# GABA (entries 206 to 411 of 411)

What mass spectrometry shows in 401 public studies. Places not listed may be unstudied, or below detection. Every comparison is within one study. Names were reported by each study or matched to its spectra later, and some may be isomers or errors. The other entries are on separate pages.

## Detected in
  mIMCD-3 cells (Mus musculus) — 1 study
  uterus (Mus musculus) — 1 study
  peritoneal macrophages (Mus musculus) — 1 study
  quadriceps muscle (Mus musculus) — 1 study
  cultured cells (Mycobacterium tuberculosis) — 1 study
  cultured cells (Nostoc sp.) — 1 study
  grain (Oryza sativa) — 1 study
  rumen fluid (Ovis aries) — 1 study
  longissimus dorsi muscle (Ovis aries) — 1 study
  feces (Ovis aries) — 1 study
  rumen contents (Ovis aries) — 1 study
  fruit (Panax ginseng) — 1 study
  rhizome (Paris polyphylla) — 1 study
  hepatopancreas (Penaeus vannamei) — 1 study
  mycelium (Penicillium italicum) — 1 study
  cultured cells (Phaeodactylum tricornutum) — 1 study
  mycelium (Phytophthora nicotianae) — 1 study
  leaf (Pisum sativum) — 1 study
  phloem (Populus tremula) — 1 study
  cambium (Populus tremula) — 1 study
  expanding xylem (Populus tremula) — 1 study
  mature xylem (Populus tremula) — 1 study
  root (Populus tremula × Populus tremuloides) — 1 study
  root (Populus trichocarpa) — 1 study
  cultured cells (Proteus mirabilis) — 1 study
  cultured cells (Pseudomonas aeruginosa) — 1 study
  cultured cells (Pseudomonas umsongensis) — 1 study
  liver (Rattus norvegicus) — 1 study
  colon (Rattus norvegicus) — 1 study
  blood serum (Rattus norvegicus) — 1 study
  esophagus (Rattus norvegicus) — 1 study
  trigeminal nucleus caudalis (Rattus norvegicus) — 1 study
  urine (Rattus norvegicus) — 1 study
  hippocampus (Rattus norvegicus) — 1 study
  striatum (Rattus norvegicus) — 1 study
  cultured cells (Ruegeria pomeroyi) — 1 study
  bark (Salix integra) — 1 study
  bark (Salix miyabeana) — 1 study
  bark (Salix × jiangsuensis) — 1 study
  cultured cells (Salmonella enterica) — 1 study
  gill (Scapharca subcrenata) — 1 study
  intestine (Seriola dumerili) — 1 study
  leaf (Solanum habrochaites) — 1 study
  glandular trichome (Solanum habrochaites) — 1 study
  ovary (Solanum lycopersicum) — 1 study
  leaf (Solanum lycopersicum) — 1 study
  glandular trichome (Solanum lycopersicum) — 1 study
  leaf (Solanum tuberosum) — 1 study
  seed (Sorghum bicolor) — 1 study
  cultured cells (Streptomyces clavuligerus) — 1 study
  cultured cells (Streptomyces virginiae) — 1 study
  embryo (Strongylocentrotus purpuratus) — 1 study
  heart (Sus scrofa) — 1 study
  cecal content (Sus scrofa) — 1 study
  ileal contents (Sus scrofa) — 1 study
  liver (Sus scrofa) — 1 study
  jejunal contents (Sus scrofa) — 1 study
  feces (Trachemys scripta elegans) — 1 study
  spike (Triticum aestivum) — 1 study
  anther (Triticum aestivum with Fusarium graminearum) — 1 study
  leaf (Triticum aestivum) — 1 study
  berry (Vitis vinifera) — 1 study
  cane (Vitis vinifera) — 1 study
  leaf (Zea mays) — 1 study
  rhizosphere soil (microbial community) — 1 study
  salt marsh sediment (microbial community) — 1 study
  grassland soil (microbial community) — 1 study
  pasture forage (microbial community) — 1 study
  enrichment culture (microbial community) — 1 study
  hindgut (microbial community with Apis mellifera) — 1 study
  compost (microbial community with Agaricus bisporus) — 1 study
  rhizosphere (microbial community with Nicotiana tabacum) — 1 study
  fermented vegetable (microbial community with Brassica napus with Allium chrysanthum) — 1 study
  supragingival dental plaque (microbial community with Homo sapiens) — 1 study
  stinky tofu brine (microbial community with Glycine max) — 1 study
  periphyton (microbial community) — 1 study
  hindgut (microbial community with Bombus terrestris) — 1 study
  rhizosphere soil (microbial community with Glycine max) — 1 study

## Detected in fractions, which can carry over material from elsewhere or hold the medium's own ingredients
  root exudate, root exudates (Achillea millefolium) — 1 study
  cultured cells, extracellular vesicles (Alicyclobacillus acidoterrestris) — 1 study
  root exudate, root exudates (Alopecurus pratensis) — 1 study
  leaf surface, surface wash (Arabidopsis thaliana) — 1 study
  root exudate, root exudates (Arrhenatherum elatius) — 1 study
  root exudate, root exudates (Dactylis glomerata) — 1 study
  flower, culture medium (Dendrobium officinale) — 1 study
  cultured cells, culture medium (Enterococcus faecium) — 1 study
  cultured cells, outer membrane vesicles (Escherichia coli) — 1 study
  culture medium (Escherichia coli) — 1 study
  cell lysate, cell extract (Escherichia coli) — 1 study
  cultured cells, culture medium (Escherichia coli) — 1 study
  root exudate, root exudates (Galium mollugo) — 1 study
  root, root exudates (Galium mollugo) — 1 study
  root exudate, root exudates (Galium verum) — 1 study
  root, root exudates (Galium verum) — 1 study
  neurovascular unit-on-a-chip, culture medium (Homo sapiens) — 1 study
  hepatocytes, culture medium (Homo sapiens) — 1 study
  leaf, apoplast (Hordeum vulgare) — 1 study
  leaf, apoplast (Hordeum vulgare with Xanthomonas translucens) — 1 study
  cultured cells, culture medium (Lacticaseibacillus rhamnosus) — 1 study
  cultured cells, outer membrane vesicles (Lactococcus lactis) — 1 study
  cultured cells, culture medium (Limosilactobacillus fermentum) — 1 study
  root exudate, root exudates (Lolium perenne) — 1 study
  root exudate, root exudates (Plantago lanceolata) — 1 study
  seawater, dissolved metabolites (Plexaura homomalla) — 1 study
  root exudate, root exudates (Poa pratensis) — 1 study
  root exudate, root exudates (Ranunculus acris) — 1 study
  cultured cells, culture medium (Rhizopus microsporus) — 1 study
  cultured cells, culture medium (Saccharomyces cerevisiae) — 1 study
  cultured cells, culture medium (Streptomyces sp. HU2014) — 1 study
  synthetic bacterial community culture, culture medium (microbial community) — 1 study
  sponge-associated seawater, dissolved organic matter (microbial community with Agelas sp.) — 1 study
  sponge-associated seawater, dissolved organic matter (microbial community with Iotrochota birotulata) — 1 study
  sponge-associated seawater, dissolved organic matter (microbial community with Ircinia strobilina) — 1 study
  sponge-associated seawater, dissolved organic matter (microbial community with Niphates digitalis) — 1 study
  sponge-associated seawater, dissolved organic matter (microbial community with Verongula rigida) — 1 study
  coral reef seawater, dissolved organic matter (microbial community) — 1 study

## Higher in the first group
  serum of Sprague-Dawley rats; podophyllotoxin (20 mg/kg/day) vs control: 2-fold (n=7)
  Candida albicans cells grown in YPD batch culture; 72 h vs 24 h after inoculation (after glucose depletion), ATG1-complemented strain: 1.5-fold (n=3)
  cultured cells of the diatom Chaetoceros affinis CCMP159; phosphorus stress vs nutrient replete: 2.8-fold (n=3)
  methanol extracts of Escherichia coli BL21-derived expression strains grown in LB; IPTG plus PPDA vs no inducer, BL21(IL3) pET15b-eGFP: 2.4-fold (n=3)
  Escherichia coli K-12 cells grown in shake flasks; fumarate vs glucose as carbon source: 4.8-fold (n=3)
  Escherichia coli K-12 cells grown in shake flasks; succinate vs glucose as carbon source: 4.4-fold (n=3)
  mycelium of Streptomyces clavuligerus F613-1 from shake-flask fermentation; rich (0.8%) vs low (0.4%) soybean peptone medium, 24 h: 1.7-fold (n=6)
  faeces of 8-week-old male C57BL/6 mice; antibiotic cocktail (3 days) vs untreated: 3.3-fold (n=38)
  colonic and rectal feces of neonatal Wistar rats; sodium butyrate vs saline for 2 weeks, both after hypoxic-ischemic brain damage: 6.1-fold (n=6)
  feces of male BALB/c mice; paeonol 50 mg/kg vs vehicle, both with 3% DSS colitis: 1.8-fold (n=7)
  feces of male BALB/c mice; paeonol 100 mg/kg vs vehicle, both with 3% DSS colitis: 2.4-fold (n=8)
  human feces; infants vs their mothers: 6.7-fold (n=57)
  human feces; inflammatory bowel disease vs healthy controls: 2.2-fold (n=43)
  Huang Suan fermented vegetable made from young rapeseed pods and Allium chrysanthum; fermentation day 10 vs day 0: 2-fold (n=3)
  hindguts of gnotobiotic Apis mellifera carnica worker bees; colonized with full BeeCom vs microbiota-deprived: 2.8-fold (n=10)
  human HSC-3 oral squamous cell carcinoma cells; glucose deprivation (14 h) vs high glucose: 1.6-fold (n=5)
  leaves of Zea mays B73 seedlings; PEG-6000 osmotic stress (48 h) vs before treatment: 2.6-fold (n=3)
  leaves of Zea mays B73 seedlings; PEG-6000 osmotic stress (96 h) vs before treatment: 1.6-fold (n=3)
  rosette leaves of soil-grown Arabidopsis thaliana Col-0 plants; stepwise salt acclimation to 75 mM NaCl vs no salt: 1.5-fold (n=6)
  leaves of 2-month-old greenhouse-grown Amaranthus cruentus plants; cultivar Hopi Red Dye vs Golden Giant: 3.2-fold (n=3)
  leaves of 5-week-old Arabidopsis thaliana plants (Col-0 background); P. syringae DC3000 vs mock (72 h), med16 mutant: 8.5-fold (n=4)
  leaves of 5-week-old Arabidopsis thaliana plants (Col-0 background); P. syringae DC3000 vs mock (72 h), cdk8 mutant: 4.7-fold (n=4)
  leaves of 5-week-old Arabidopsis thaliana plants (Col-0 background); med16 mutant vs wild type, both 72 h after P. syringae infection: 3-fold (n=4)
  leaves of 5-week-old Arabidopsis thaliana plants (Col-0 background); med18 mutant vs wild type, both 72 h after P. syringae infection: 1.6-fold (n=4)
  leaves of 5-week-old Arabidopsis thaliana plants (Col-0 background); cdk8 mutant vs wild type, both 72 h after P. syringae infection: 2.3-fold (n=4)
  leaves of Kandelia obovata seedlings; freezing at -4 °C vs 8 °C, Fujian cultivar: 5.9-fold (n=6)
  liver tissue of mice with MAFLD-associated hepatocellular carcinoma; intermittent fasting vs control: 2.2-fold (n=5)
  immortalized mouse small intestinal epithelial (MSIE) cells; 2 mM butyrate (2 days) vs untreated: quantified only in butyrate (n=4)
  needles of mature Cryptomeria fortunei trees; winter vs summer: 3.8-fold (n=3)
  ovaries of Solanum lycopersicum cv. Micro-Tom plants; pollinated vs unpollinated, 2 days after anthesis, wild type: 3.9-fold (n=6)
  ovaries of Solanum lycopersicum cv. Micro-Tom plants; pollinated vs unpollinated, 4 days after anthesis, wild type: 4.7-fold (n=6)
  ovaries of Solanum lycopersicum cv. Micro-Tom plants; procera mutant vs wild type, at anthesis: 1.8-fold (n=6)
  ovaries of Solanum lycopersicum cv. Micro-Tom plants; procera mutant vs wild type, unpollinated, 2 days after anthesis: 5.9-fold (n=6)
  ovaries of Solanum lycopersicum cv. Micro-Tom plants; procera mutant vs wild type, unpollinated, 4 days after anthesis: 5.1-fold (n=6)
  human PC-3M prostate cancer cells; KMT9α siRNA knockdown vs control siRNA (72 h): 2.8-fold (n=6)
  thioglycolate-elicited peritoneal macrophages of mice, adherence-purified in culture; M1 polarization with LPS ± IFN-γ (12 h) vs unpolarized: 4.7-fold (n=6)
  roots of wild soybean (Glycine soja) plants; barren-tolerant ecotype GS2 vs common ecotype GS1, both under control potassium: 1.8-fold (n=4)
  roots of potted hybrid aspen (Populus tremula × P. tremuloides) plants; prolonged 150 mM NaCl vs water, lhy-10 RNAi line: 3.2-fold (n=4)
  roots of potted hybrid aspen (Populus tremula × P. tremuloides) plants; prolonged 150 mM NaCl vs water, gi-13 RNAi line: 1.9-fold (n=4)
  roots of potted hybrid aspen (Populus tremula × P. tremuloides) plants; prolonged 150 mM NaCl vs water, prr7-5 RNAi line: 1.7-fold (n=4)
  developing grains of field-grown Oryza sativa; 42 vs 28 days after flowering, cultivar 9311: 6.1-fold (n=4)
  developing grains of field-grown Oryza sativa; 14 vs 10 days after flowering, cultivar Nongken 58: 1.8-fold (n=4)
  whole 11-day-old Arabidopsis thaliana seedlings grown on agar plates; ahp2,3,5 triple mutant vs wild type, both 200 mM NaCl for 24 h: 7-fold (n=3)
  whole 11-day-old Arabidopsis thaliana Col-0 seedlings grown on agar plates; heat 45 °C for 5 h vs unstressed control: 5.7-fold (n=3)
  whole 11-day-old Arabidopsis thaliana Col-0 seedlings grown on agar plates; primed heat (38 °C then 45 °C) vs unstressed control: 2.8-fold (n=3)
  whole 11-day-old Arabidopsis thaliana Col-0 seedlings grown on agar plates; water deficit (2 h air desiccation) vs unstressed control: 5.6-fold (n=3)
  whole 11-day-old Arabidopsis thaliana Col-0 seedlings grown on agar plates; 2-day recovery after heat vs unstressed control: 2.3-fold (n=3)
  shoots of 28-day-old soil-grown Lotus japonicus Gifu plants; 75 mM NaCl from germination vs no salt: 3.1-fold (n=6)
  field-collected thalli of the lichen Ramalina farinacea; summer vs winter, thalli from Estonia: 7.2-fold (n=6)

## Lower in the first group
  axenic amastigotes of Leishmania lainsoni EGFP clone; stationary phase vs exponential phase, axenic amastigotes: 6.4-fold (n=4)
  axenic amastigotes of Leishmania lainsoni EGFP clone; potassium antimonyl tartrate (48 h) vs untreated exponential phase, axenic amastigotes: 3.4-fold (n=4)
  brain of ICR mice; Coxsackievirus A6 infection (3 dpi) vs uninfected: 1.8-fold (n=6)
  brain of ICR mice; Coxsackievirus A6 infection (5 dpi) vs uninfected: 1.7-fold (n=6)
  Candida glabrata cells incubated in DMEM; ASN2 deletion vs wild type, both 3 h in DMEM: 10-fold (n=6)
  Candida albicans cells grown in YPD batch culture; atg1Δ vs ATG1-complemented, 72 h after inoculation: 2.7-fold (n=3)
  cultured cells of the coccolithophore Gephyrocapsa oceanica RCC1303; nitrogen stress vs nutrient replete: 3.1-fold (n=3)
  cultured cells of the raphidophyte Heterosigma akashiwo CCMP2393; nitrogen stress vs nutrient replete: 4.9-fold (n=3)
  cells of the clinical Escherichia coli isolate MS14384; pooled human serum vs RPMI medium (2 h): 2.4-fold (n=6)
  cells of the clinical Escherichia coli isolate MS14387; pooled human serum vs RPMI medium (2 h): 2-fold (n=6)
  cells of Streptococcus pneumoniae ear isolate 947 (serotype 14); RPMI + galactose vs RPMI + glucose: 1.8-fold (n=6)
  Escherichia coli K-12 cells grown in shake flasks; 42 °C vs 37 °C, both on glucose: 5.8-fold (n=3)
  Escherichia coli K-12 cells grown in shake flasks; stationary phase (1 d) vs exponential phase, on glucose: 3.5-fold (n=3)
  definitive endoderm cells differentiated from human pluripotent stem cells vs human pluripotent stem cells; definitive endoderm vs pluripotent stem cells, wild type: 2.6-fold (n=8)
  duodenal contents of male C57BL/6 mice; 30% alcohol (8 weeks) vs no alcohol: 1.9-fold (n=6)
  feces of adult C57BL/6J mice; DSS-induced colitis vs untreated control: 2.4-fold (n=8)
  hindguts of gnotobiotic Apis mellifera carnica worker bees; BeeCom lacking Lactobacillus vs full BeeCom: 7.6-fold (n=8)
  immortalized mouse J2 macrophages; cowpox virus infection (MOI 0.5, 24 h) vs uninfected: 2.1-fold (n=6)
  leaves of Zea mays B73 seedlings; 48 h re-watering vs 96 h PEG-6000 osmotic stress: 3.8-fold (n=3)
  leaves of 5-week-old Arabidopsis thaliana plants (Col-0 background); med16 mutant vs wild type, both mock-treated (24 h): 2.8-fold (n=4)
  left ventricle of 8-week-old C57BL/6J mice; muscle-specific Sdhaf4 knockout vs floxed littermate control: 2.3-fold (n=7)
  liver of suckling Duroc × Landrace × Yorkshire piglets; day 21 vs day 8 of age, saline controls: 2.8-fold (n=6)
  promastigotes of Leishmania lainsoni EGFP clone; stationary phase vs exponential phase, promastigotes: 11-fold (n=4)
  promastigotes of Leishmania lainsoni EGFP clone; potassium antimonyl tartrate (48 h) vs untreated exponential phase, promastigotes: 6.8-fold (n=3)
  roots of wild soybean (Glycine soja) plants; low potassium (2 weeks) vs control, barren-tolerant ecotype GS2: 1.6-fold (n=4)
  rumen fluid of Zhongdian yaks; intensive feeding on total mixed ration vs pasture grazing (60 days): 230-fold (n=7)
  developing grains of field-grown Oryza sativa; 10 vs 7 days after flowering, cultivar 9311: 2.3-fold (n=4)
  developing grains of field-grown Oryza sativa; 14 vs 10 days after flowering, cultivar 9311: 1.7-fold (n=4)
  developing grains of field-grown Oryza sativa; 28 vs 14 days after flowering, cultivar 9311: 3.6-fold (n=4)
  developing grains of field-grown Oryza sativa; 14 vs 10 days after flowering, cultivar Nipponbare: 3.5-fold (n=4); this study has 6 more such comparisons
  shoots of Lotus uliginosus var. LE G27 plants; gradual NaCl stress up to 150 mM vs control: 1.7-fold (n=6)
  Changsha stinky tofu fermentation brine; 60 days vs 0 days of fermentation: 2.8-fold (n=6)
  Toxoplasma gondii RH tachyzoites grown in human foreskin fibroblasts and harvested at room temperature; Kelch13 depletion vs parental TIR1, both 36 h auxin: 3.5-fold (n=5)
  Toxoplasma gondii RH tachyzoites grown in human foreskin fibroblasts and harvested on ice; Kelch13/EPS15/PPG1 triple knockdown vs parental TIR1, both 36 h auxin: 5.6-fold (n=3)
  tempe made from Glycine max soybeans fermented with a Rhizopus starter; sonication 15 min at 20 °C vs no sonication: 1.6-fold (n=3)
  tempe made from Glycine max soybeans fermented with a Rhizopus starter; sonication 30 min at 20 °C vs no sonication: 2.1-fold (n=3)
  tempe made from Glycine max soybeans fermented with a Rhizopus starter; sonication 45 min at 20 °C vs no sonication: 2.8-fold (n=3)
  sterile-filtered whey from cow milk fermented 72 h by Lactococcus lactis; Acetobacter fabarum growth (72 h) vs mock incubation (72 h): 10-fold (n=3)

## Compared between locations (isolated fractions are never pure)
  Mus musculus; induced renal tubular epithelial cells vs mIMCD-3 cells, both untreated: 4.7-fold higher (n=3)
  Kalanchoe fedtschenkoi; root tip vs mature leaf: 1.5-fold higher (n=3)
  Kalanchoe fedtschenkoi; stem vs mature leaf: 7-fold higher (n=3)